Title: Positive-mode LC-MS metabolites in summer needles of Chinese cedar (Cryptomeria fortunei)

Needles were collected from the middle canopy of young mature Chinese cedar trees in Nanjing, China, on a sunny early-July afternoon and extracted in aqueous methanol. The extracts were profiled by reverse-phase liquid chromatography-mass spectrometry in positive ion mode, which favours basic compounds such as amino acids and nucleosides.

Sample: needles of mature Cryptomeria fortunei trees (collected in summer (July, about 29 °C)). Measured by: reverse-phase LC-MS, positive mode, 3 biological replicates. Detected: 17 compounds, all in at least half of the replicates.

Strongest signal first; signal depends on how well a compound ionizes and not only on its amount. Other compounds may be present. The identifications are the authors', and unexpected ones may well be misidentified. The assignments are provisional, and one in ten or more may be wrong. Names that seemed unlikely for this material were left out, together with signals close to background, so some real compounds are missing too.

Rank	Molecule
1	N-Acetylornithine
2	Glutamic acid
3	4-Hydroxycinnamic acid
4	Valine
5	Linoleic acid
6	Caffeic acid
7	5'-Methylthioadenosine
8	Tyrosine
9	Neoxanthin
10	Arginine
11	Catechin
12	alpha-Cadinol
13	Procyanidin
14	Procyanidin B1
15	Protocatechuic acid
16	Adenosine
17	Gallocatechin

N-acetylornithine and glutamic acid gave the strongest signals, followed by the hydroxycinnamic acid 4-hydroxycinnamic acid; caffeic acid ranked somewhat lower. The flavan-3-ols catechin and gallocatechin and the procyanidin B1 dimer were detected further down the ranking.